# Free epidermal ceramides in newborn Fatp4 heterozygous, Fatp4 mutant and Fatp1-rescued mutant mice

FATP4 (SLC27A4) is an acyl-CoA synthetase that activates very long and ultralong fatty acids. Mice homozygous for the wrfr mutation in Fatp4 die shortly after birth with a defective skin barrier, whereas a Fatp1 transgene driven by the involucrin promoter in suprabasal keratinocytes can compensate. Free lipids from newborn epidermis were fractionated and the ceramide fraction was measured by direct-infusion mass spectrometry with internal standards, normalized to dry weight. Heterozygotes serve as controls.

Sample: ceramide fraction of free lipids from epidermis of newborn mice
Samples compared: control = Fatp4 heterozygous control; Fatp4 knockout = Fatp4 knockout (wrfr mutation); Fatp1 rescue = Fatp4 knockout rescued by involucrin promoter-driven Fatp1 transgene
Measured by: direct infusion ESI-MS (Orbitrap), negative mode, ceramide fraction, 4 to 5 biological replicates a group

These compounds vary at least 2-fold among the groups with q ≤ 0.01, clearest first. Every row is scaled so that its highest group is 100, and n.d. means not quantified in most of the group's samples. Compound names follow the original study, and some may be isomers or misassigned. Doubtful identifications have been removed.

| metabolite | control | Fatp4 knockout | Fatp1 rescue |
| --- | --- | --- | --- |
| Cer 18:0;O2/26:0 | 100 | 6 | 85 |
| Cer 18:1;O2/32:0;O(FA 18:2) | 100 | 7 | 86 |
| Cer 18:1;O2/20:0 | 11 | 100 | 16 |
| Cer 18:0;O3/24:0 | 13 | 100 | 11 |
| Cer 18:1;O2/26:1 | 13 | 100 | 13 |
| Cer 17:0;O2/26:0 or Cer 18:0;O2/25:0 | 97 | 8 | 100 |
| Cer 18:1;O2/24:1 | 17 | 100 | 15 |
| Cer 18:1;O2/18:0 | 8 | 100 | 9 |
| Cer 18:1;O2/27:0 or Cer 17:1;O2/28:0 | 90 | 17 | 100 |
| Cer 18:1;O2/36:1;O(FA 18:2) | 100 | 18 | 91 |
| Cer 18:1;O2/24:1;(2OH) | 11 | 100 | 11 |
| Cer 17:1;O2/34:1;O(FA 18:2) or Cer 18:1;O2/33:1;O(FA 18:2) | 80 | 15 | 100 |
| Cer 18:0;O3/23:0 | 18 | 100 | 17 |
| Cer 18:1;O2/26:1;(2OH) | 24 | 100 | 30 |
| Cer 18:1;O2/28:0 | 100 | 22 | 99 |
| Cer 17:1;O2/26:0 or Cer 18:1;O2/25:0 | 100 | 25 | 93 |
| Cer 18:1;O2/30:0;O(FA 18:2) | 98 | 24 | 100 |
| Cer 18:0;O3/22:0 | 14 | 100 | 41 |
| Cer 18:1;O2/22:0;(2OH) | 27 | 100 | 22 |
| Cer 18:1;O2/34:1;O(FA 18:2) | 100 | 23 | 94 |
| Cer 17:1;O2/32:0;O(FA 18:2) or Cer 18:1;O2/31:0;O(FA 18:2) | 100 | 22 | 86 |
| Cer 18:1;O2/22:0 | 37 | 100 | 42 |
| Cer 18:1;O2/26:0 | 99 | 37 | 100 |
| Cer 18:1;O2/35:1;O(FA 18:2) or Cer 17:1;O2/36:1;O(FA 18:2) | 100 | 29 | 94 |
| Cer 18:1;O2/23:0;(2OH) | 33 | 100 | 32 |
| Cer 18:0;O2/27:1;(2OH) or Cer 18:1;O2/27:0;(2OH) | 85 | 36 | 100 |
| Cer 18:1;O2/24:0;(2OH) or Cer 16:1;O2/26:0;(3OH) | 40 | 100 | 43 |
| Cer 18:1;O2/32:1;O(FA 18:2) | 89 | 35 | 100 |
| Cer 18:1;O2/34:2;O(FA 18:2) | 84 | 40 | 100 |

Non-hydroxy ceramides carrying saturated acyl chains of 25 carbons or more, such as Cer 18:0;O2/26:0 and Cer 18:1;O2/28:0, and the linoleate-esterified ω-O-acylceramides peak in control and rescued epidermis. By contrast, phytosphingosine ceramides, several α-hydroxy ceramides, and shorter or monounsaturated non-hydroxy species such as Cer 18:1;O2/18:0 and Cer 18:1;O2/24:1 peak in the mutant.